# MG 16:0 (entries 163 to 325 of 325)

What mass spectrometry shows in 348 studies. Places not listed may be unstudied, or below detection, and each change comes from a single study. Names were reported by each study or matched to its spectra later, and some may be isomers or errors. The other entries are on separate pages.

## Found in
* ileal contents (Mus musculus) — 1 study
* feces (Mus musculus with Romboutsia ilealis) — 1 study
* enthesis interstitial fluid (Mus musculus) — 1 study
* sperm (Mus musculus) — 1 study
* tumor-associated macrophages (Mus musculus) — 1 study
* heart left ventricle (Mus musculus) — 1 study
* feces (Mus musculus with Rhizopus microsporus) — 1 study
* hepatocellular carcinoma (Mus musculus) — 1 study
* frontal lobe (Mus musculus) — 1 study
* skin wound (Mus musculus) — 1 study
* feces (Mus musculus with Limosilactobacillus fermentum) — 1 study
* 4T1 tumor (Mus musculus) — 1 study
* skin (Mus musculus) — 1 study
* MSIE cells (Mus musculus) — 1 study
* feces (Mus musculus with Saccharomyces boulardii) — 1 study
* left ventricle (Mus musculus) — 1 study
* milk (Mus musculus) — 1 study
* colorectal tumor (Mus musculus) — 1 study
* lung (Mus musculus) — 1 study
* colonic contents (Mus musculus) — 1 study
* gut contents (Mus musculus) — 1 study
* NIH-3T3 cells (Mus musculus) — 1 study
* lens (Mus musculus) — 1 study
* lens fiber cells (Mus musculus) — 1 study
* epididymal white adipose tissue (Mus musculus) — 1 study
* visceral white adipose tissue (Mus musculus) — 1 study
* prostate (Mus musculus) — 1 study
* placenta (Mus musculus) — 1 study
* fetal serum (Mus musculus) — 1 study
* Th1 cells (Mus musculus) — 1 study
* cerebral cortex (Mus musculus) — 1 study
* brown adipose tissue (Mus musculus) — 1 study
* kidney (Mus musculus) — 1 study
* embryonic fibroblasts (Mus musculus) — 1 study
* bone marrow-derived macrophages (Mus musculus) — 1 study
* striatum (Mus musculus) — 1 study
* articular cartilage (Mus musculus) — 1 study
* bone marrow monocytes (Mus musculus) — 1 study
* cultured cells (Mycolicibacterium smegmatis) — 1 study
* cultured cells (Nostoc sp.) — 1 study
* blood plasma (Ovis aries) — 1 study
* longissimus dorsi muscle (Ovis aries) — 1 study
* colonic contents (Ovis aries) — 1 study
* feces (Ovis aries) — 1 study
* rumen contents (Ovis aries) — 1 study
* hepatopancreas (Penaeus vannamei) — 1 study
* cultured cells (Phaeodactylum tricornutum) — 1 study
* pod (Phaseolus vulgaris) — 1 study
* leaf (Piper sarmentosum) — 1 study
* flower (Piper sarmentosum) — 1 study
* fruit (Piper sarmentosum) — 1 study
* root (Piper sarmentosum) — 1 study
* stem (Piper sarmentosum) — 1 study
* leaf (Pisum sativum) — 1 study
* leaf (Populus deltoides) — 1 study
* phloem (Populus deltoides) — 1 study
* cultured cells (Prochlorococcus marinus) — 1 study
* cultured cells (Prymnesium sp.) — 1 study
* thallus (Ramalina farinacea) — 1 study
* blood plasma (Rattus norvegicus) — 1 study
* cecal content (Rattus norvegicus) — 1 study
* esophagus (Rattus norvegicus) — 1 study
* liver (Rattus norvegicus) — 1 study
* myocardium (Rattus norvegicus) — 1 study
* feces (Rattus norvegicus) — 1 study
* left ventricle (Rattus norvegicus) — 1 study
* bark (Salix integra) — 1 study
* bark (Salix miyabeana) — 1 study
* flower (Salix songarica) — 1 study
* leaf (Salix songarica) — 1 study
* bark (Salix × jiangsuensis) — 1 study
* intestinal contents (Salmo salar) — 1 study
* intestine (Seriola dumerili) — 1 study
* midgut (Sesamia inferens) — 1 study
* intestinal contents (Siniperca chuatsi) — 1 study
* fruit (Solanum lycopersicum) — 1 study
* leaf (Solanum lycopersicum) — 1 study
* root tip (Solanum lycopersicum) — 1 study
* leaf (Solanum tuberosum with Phytophthora infestans) — 1 study
* tuber (Solanum tuberosum) — 1 study
* seed (Sorghum bicolor) — 1 study
* whole plant (Spirodela polyrhiza) — 1 study
* cultured cells (Staphylococcus aureus) — 1 study
* blood plasma (Sus scrofa) — 1 study
* colon contents (Sus scrofa) — 1 study
* backfat (Sus scrofa) — 1 study
* jejunum (Sus scrofa) — 1 study
* abdominal subcutaneous adipose tissue (Sus scrofa) — 1 study
* perivascular adipose tissue (Sus scrofa) — 1 study
* bone marrow adipose tissue (Sus scrofa) — 1 study
* mesenteric adipose tissue (Sus scrofa) — 1 study
* epicardial adipose tissue (Sus scrofa) — 1 study
* omental adipose tissue (Sus scrofa) — 1 study
* subcutaneous adipose tissue (Sus scrofa) — 1 study
* intermuscular adipose tissue (Sus scrofa) — 1 study
* mammary adipose tissue (Sus scrofa) — 1 study
* pericardial adipose tissue (Sus scrofa) — 1 study
* perirenal adipose tissue (Sus scrofa) — 1 study
* retroperitoneal adipose tissue (Sus scrofa) — 1 study
* spleen-associated adipose tissue (Sus scrofa) — 1 study
* cultured cells (Thalassiosira sp.) — 1 study
* leaf (Triticum aestivum) — 1 study
* leaf (Undaria pinnatifida) — 1 study
* flower (Vitex negundo) — 1 study
* stem (Vitex negundo) — 1 study
* leaf (Vitex negundo) — 1 study
* cane (Vitis vinifera) — 1 study
* leaf (Withania somnifera) — 1 study
* agricultural soil (microbial community) — 1 study
* grassland soil (microbial community) — 1 study
* pasture forage (microbial community) — 1 study
* cultured cells (microbial community) — 1 study
* enrichment culture (microbial community) — 1 study
* rhizosphere (microbial community) — 1 study
* compost (microbial community with Agaricus bisporus) — 1 study
* marine sediment pore water (microbial community) — 1 study
* supragingival dental plaque (microbial community with Homo sapiens) — 1 study
* stinky tofu brine (microbial community with Glycine max) — 1 study
* lake water (microbial community) — 1 study
* rhizosphere soil (microbial community with Glycine max) — 1 study

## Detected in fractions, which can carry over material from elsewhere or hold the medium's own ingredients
* Huh7 cells, Golgi apparatus (Homo sapiens) — 1 study
* VK2/E6E7 cells, culture medium (Homo sapiens with Lactobacillus crispatus) — 1 study
* glioblastoma stem cells, culture medium (Homo sapiens) — 1 study
* glioblastoma stem cells, culture medium (Homo sapiens with Rattus norvegicus) — 1 study
* gastric cancer organoids, culture medium (Homo sapiens) — 1 study
* fecal microbiota, extracellular vesicles (Homo sapiens) — 1 study
* cultured cells, culture medium (Lactobacillus crispatus) — 1 study
* cultured cells, culture medium (Microcystis aeruginosa) — 1 study
* adipocytes differentiated from stromal vascular cells, culture medium (Mus musculus) — 1 study
* brain organoids, culture medium (Rattus norvegicus) — 1 study
* fecal microbiota, extracellular vesicles (microbial community) — 1 study

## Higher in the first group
* transplant recipients at acute GVHD onset vs healthy sibling donors [human EDTA blood plasma from adults in HLA-identical sibling stem cell transplant pairs]: 1.5-fold (n=26)
* ASN2 deletion vs wild type, both 3 h in DMEM [Candida glabrata cells incubated in DMEM]: 2.6-fold (n=6)
* PVC vs corn straw as sole carbon source [bacterial pellets of a PVC-degrading consortium enriched from plateau pika gut microbiota]: 5.5-fold (n=6)
* pseudorabies virus infection (2 dpi) vs uninfected [feces of mice]: 2.1-fold (n=4)
* wild vs captive red deer [feces of Gansu red deer (Cervus elaphus kansuensis)]: 3.8-fold (n=6)
* 250 vs 0 kg N/ha applied nitrogen, ADAS Rosemaund 2014 [groats of field-grown oat (Avena sativa) cultivars Balado, Gerald, Mascani and Tardis]: 2.2-fold (n=7)
* 280 vs 0 kg N/ha applied nitrogen, ADAS Rosemaund 2015 [groats of field-grown oat (Avena sativa) cultivars Balado, Gerald, Mascani and Tardis]: 2.4-fold (n=11)
* 200 vs 0 kg N/ha applied nitrogen, Lydbury North 2014 [groats of field-grown oat (Avena sativa) cultivars Balado, Gerald, Mascani and Tardis]: 2.6-fold (n=12)
* black rice varieties vs red rice varieties [mature unmilled grains of Asian rice (Oryza sativa) varieties]: 7.8-fold (n=24)
* P. infestans 96 hpi vs before inoculation, susceptible cultivar Favorita [leaves of potato (Solanum tuberosum) plantlets]: 2.5-fold (n=6)
* P. infestans 96 hpi vs before inoculation, resistant cultivar Ziyun No.1 [leaves of potato (Solanum tuberosum) plantlets]: 4.2-fold (n=6)
* maternal MASLD with impaired litters vs control dams [early milk (lactation days 1-3 composite) of mouse dams]: 1.5-fold (n=17)
* KMT9α siRNA knockdown vs control siRNA (72 h) [human PC-3M prostate cancer cells]: 2.1-fold (n=6)

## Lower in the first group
* forskolin (1 µM, days 5–6 of differentiation) vs untreated [serum-free medium conditioned for 24 h on white adipocytes differentiated in culture from adipose stromal vascular cells of C57BL/6J mice]: 1.9-fold (n=3)
* cefoperazone in drinking water vs clean water [feces of mice]: 76-fold (n=5)
* doxorubicin (5 mg/kg weekly, 5 weeks) vs saline [feces of male C57BL/6 mice]: 2.4-fold (n=8)
* DSS-induced colitis vs healthy [feces of mice]: 7.8-fold (n=9)
* cefaclor exposure vs no antibiotic [feces of male C57BL/6J mice]: 1.7-fold (n=10)
* antibiotic treatment vs none, both PRV-infected (2 dpi) [feces of mice]: 3.3-fold (n=4)
* red rice varieties vs brown rice varieties [mature unmilled grains of Asian rice (Oryza sativa) varieties]: 9.1-fold (n=4)
* antimycin A (2 h) vs DMSO vehicle [human Hep-G2 hepatoblastoma cells]: 2-fold (n=4)
* ino80 mutant vs wild type, 6 h after Botrytis cinerea inoculation [leaves of 5-6-week-old Arabidopsis thaliana plants]: 1.7-fold (n=6)
* PDAC tumor vs non-tumor pancreatic tissue [pancreatic tissue from patients with pancreatic ductal adenocarcinoma]: 4.6-fold (n=33)
* storage at 12 °C vs 5 °C, both for 40 d [taproots of greenhouse-grown sugarbeet (Beta vulgaris) plants]: 2.3-fold (n=6)
* 120 vs 90 days after planting [tubers of 'Tiegun' yam (Dioscorea polystachya)]: 4-fold (n=6)
* 150 vs 90 days after planting [tubers of 'Tiegun' yam (Dioscorea polystachya)]: 2.8-fold (n=6)
* 180 vs 90 days after planting [tubers of 'Tiegun' yam (Dioscorea polystachya)]: 15-fold (n=6)
* 1 µM coronatine from day 0 vs untreated, harvested on day 27 [whole plants of Lemna paucicostata (Lemna aequinoctialis) grown in liquid half-strength MS medium]: 2.3-fold (n=4)
* 1 µM coronatine from day 23 vs untreated, harvested on day 27 [whole plants of Lemna paucicostata (Lemna aequinoctialis) grown in liquid half-strength MS medium]: 1.6-fold (n=4)
* 1 µM coronatine from day 0 vs untreated, harvested on day 32 [whole plants of Lemna paucicostata (Lemna aequinoctialis) grown in liquid half-strength MS medium]: 2.6-fold (n=4)

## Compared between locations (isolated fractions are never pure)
* flower vs leaf [Camellia lanceoleosa]: 1.9-fold lower (n=3)
* stem vs leaf [Camellia lanceoleosa]: 1.5-fold lower (n=3)